TG 22:4_32:0

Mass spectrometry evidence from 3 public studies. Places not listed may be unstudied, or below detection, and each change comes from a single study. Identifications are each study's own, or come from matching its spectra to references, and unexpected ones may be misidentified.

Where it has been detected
- blood serum (Homo sapiens) — 1 study
- breast cancer cell lines (Homo sapiens) — 1 study
- EO771 cells (Mus musculus) — 1 study